# Staphylococcus aureus BPH2760 metabolites: human serum versus RPMI 1640

A bloodstream isolate of Staphylococcus aureus was grown overnight in brain heart infusion broth and then incubated either in pooled human serum for 2 h or in the defined medium RPMI 1640. Cells were quenched in cold PBS, washed, extracted and measured by targeted GC–MS/MS. Serum differs from RPMI in containing host lipids, free fatty acids, taurine and other blood metabolites, and exposure to serum mimics conditions met by the bacterium in the bloodstream.

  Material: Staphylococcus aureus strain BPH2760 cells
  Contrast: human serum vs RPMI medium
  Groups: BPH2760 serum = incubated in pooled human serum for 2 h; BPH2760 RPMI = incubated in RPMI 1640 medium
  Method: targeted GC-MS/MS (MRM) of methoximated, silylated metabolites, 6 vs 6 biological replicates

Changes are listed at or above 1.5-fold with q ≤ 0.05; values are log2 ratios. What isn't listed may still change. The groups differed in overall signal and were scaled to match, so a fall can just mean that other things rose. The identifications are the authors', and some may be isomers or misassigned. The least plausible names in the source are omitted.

Of 130 compounds compared, 27 were higher and 8 lower in “BPH2760 serum” than in “BPH2760 RPMI”.

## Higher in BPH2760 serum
  Linoleic acid  +5.1, 6/6 agree
  Palmitoleic acid  +4.1, 6/6 agree
  Oleic acid  +3.0, 6/6 agree
  Histidine  +2.9, 6/6 agree
  3-Hydroxy-3-methylglutaric acid  +2.4, 6/6 agree
  Valine  +2.4, 6/6 agree
  Glutamine  +2.4, 6/6 agree
  Taurine  +1.8, 6/6 agree
  Lysine  +1.7, 6/6 agree
  2-Hydroxy-3-methylbutyric acid  +1.6, 6/6 agree
  Hypotaurine  +1.5, 6/6 agree
  4-Hydroxyproline  +1.4, 6/6 agree
  Putrescine  +1.4, 6/6 agree
  myo-Inositol  +1.3, 6/6 agree
  Thymine  +1.3, 6/6 agree
  Cysteinesulfinic acid  +1.2, 6/6 agree
  Methionine  +1.2, 6/6 agree
  2-Aminobutyric acid  +1.1, 6/6 agree
  Dimethylglycine  +1.1, 6/6 agree
  Alanine  +1.0, 6/6 agree
  N-Acetylglutamine  +0.9, 6/6 agree
  2-Hydroxyglutaric acid  +0.8, 6/6 agree
  Glycolic acid  +0.8, 6/6 agree
  Palmitic acid  +0.7, 6/6 agree
  Glucaric acid  +0.7, 6/6 agree
  Homoserine  +0.6, 6/6 agree
  Nicotinamide  +0.6, 6/6 agree

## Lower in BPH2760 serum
  Mannitol  -3.5, 6/6 agree
  Proline  -1.8, 6/6 agree
  Ribitol  -1.2, 6/6 agree
  Ribulose 5-phosphate  -1.0, 6/6 agree
  Arabinose  -0.8, 6/6 agree
  Phenylpyruvic acid  -0.8, 6/6 agree
  Ribose  -0.7, 6/6 agree
  3-Hydroxyisovaleric acid  -0.7, 6/6 agree

Long-chain unsaturated fatty acids rise most, led by linoleic acid at about 35-fold, followed by palmitoleic and oleic acid. S. aureus cannot make these itself but takes up host fatty acids, though some signal may be serum lipid bound to the cell surface despite washing. Taurine and hypotaurine, which serum supplies and RPMI lacks, also rise, while mannitol falls about 11-fold.